Butyrate treatment and polar metabolites in medium from mouse small intestinal epithelial (MSIE) cells

Immortalized mouse small intestinal epithelial cells were cultured with or without 2 mM sodium butyrate for two days. The fraction of the medium below 3 kDa was then profiled by untargeted HILIC LC-MS/MS in negative ion mode. Butyrate is a gut microbial short-chain fatty acid that fuels intestinal epithelium and inhibits histone deacetylases.

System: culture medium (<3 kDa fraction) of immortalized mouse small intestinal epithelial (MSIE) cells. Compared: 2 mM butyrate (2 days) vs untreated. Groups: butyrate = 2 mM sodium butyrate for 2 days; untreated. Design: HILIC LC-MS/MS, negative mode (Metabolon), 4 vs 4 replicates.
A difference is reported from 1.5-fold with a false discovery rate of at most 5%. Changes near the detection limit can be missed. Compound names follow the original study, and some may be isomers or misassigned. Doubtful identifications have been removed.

Of 33 compounds compared, 1 was higher and 3 lower in “butyrate” than in “untreated”.

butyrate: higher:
* Xanthine; 1.8-fold, 4/4 agree

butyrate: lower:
* 3-Hydroxyisovaleric acid; 2.4-fold, 4/4 agree
* N-Acetylaspartic acid; 1.9-fold, 4/4 agree
* Orotic acid; 1.8-fold, 4/4 agree

Few measured compounds shift in the medium. Xanthine rises, and 3-hydroxyisovaleric acid, N-acetylaspartic acid and orotic acid fall.